## Small molecules in serum of control Sprague-Dawley rats, negative-mode LC-MS

Serum was taken from untreated Sprague-Dawley rats that served as normal controls in a study of forced-swimming fatigue. Blood was drawn from the abdominal aorta and left to clot before the serum was separated, then profiled by untargeted reversed-phase LC-MS/MS in negative ion mode.

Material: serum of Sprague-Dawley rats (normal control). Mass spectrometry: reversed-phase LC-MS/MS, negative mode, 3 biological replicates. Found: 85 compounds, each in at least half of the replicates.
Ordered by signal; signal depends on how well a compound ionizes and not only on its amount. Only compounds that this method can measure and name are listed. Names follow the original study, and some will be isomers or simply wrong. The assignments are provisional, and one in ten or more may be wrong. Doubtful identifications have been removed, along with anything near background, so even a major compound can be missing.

12(S)-HETE
Lactic acid
3-Hydroxybutyric acid
Citric acid
p-Cresol sulfate
Indoxyl sulfate
Phenol sulfate
LPC 18:2
p-Cresol glucuronide
Uric acid
S1P d18:1
Tryptophan
Succinic acid
3-Hydroxy-3-methylglutaric acid
2-Oxoglutaric acid
Pantothenic acid
LPE 20:4
Allantoin
Glutamic acid
Pyruvic acid
Azelaic acid
Gluconic acid
Hippuric acid
Sphinganine 1-phosphate
Threonic acid
LPE 18:1
LPE 18:2
Glucose
Chenodeoxycholic acid
Malic acid
Glyceric acid
PC 16:0_20:4
Sebacic acid
LPE 16:0
Tetradecanedioic acid
gamma-Glu-Leu
Oxalic acid
Dodecanedioic acid
Glutaric acid
Octadecanedioic acid
Arachidonic acid
cis-Aconitic acid
Docosahexaenoic acid
Bilirubin
LPC 18:3
Undecanedioic acid
Hexadecanedioic acid
Dihydroferulic acid 4-O-sulfate
PI 18:0_20:4
Thymidine
Isobutyrylglycine
Phenylalanine
Indolelactic acid
4-Pyridoxic acid
Pseudouridine
gamma-Glu-Phe
2-Hydroxyisocaproic acid
Isovalerylglycine
Suberic acid
Acetylglycine
Murocholic acid
3-(3-Hydroxyphenyl)propionic acid sulfate
Lithocholic acid
Benzoic acid
3-Hydroxydodecanoic acid
Suberylglycine
Phenyllactic acid
N-Acetylphenylalanine
N-Acetylleucine
Pimelic acid
N-Acetyltryptophan
3-Hydroxyoctanoic acid
Indoleacrylic acid
3-Hydroxymyristic acid
Cholesterol sulfate
HODE
N-Acetylvaline
LPE 16:1
Hexanoylglycine
Xanthurenic acid
5-Hydroxyindoleacetic acid
N-Acetyltyrosine
Tiglylglycine
Cinnamoylglycine
Desaminotyrosine

12(S)-HETE is among the strongest signals, which fits serum, since platelets make it through 12-lipoxygenase while blood clots. Several gut-microbial co-metabolites, including p-cresol sulfate, indoxyl sulfate and phenol sulfate, are prominent alongside lactate, 3-hydroxybutyrate and citrate. Ranks reflect how well each compound ionizes as well as how much is present.